## GM3 d36:1

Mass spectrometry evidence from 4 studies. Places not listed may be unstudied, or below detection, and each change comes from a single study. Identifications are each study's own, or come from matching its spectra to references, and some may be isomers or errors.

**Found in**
* colorectal tumor (Homo sapiens)	1 study
* blood plasma (Homo sapiens)	1 study
* heart (Mus musculus)	1 study
* skeletal muscle satellite cells (Ovis aries)	1 study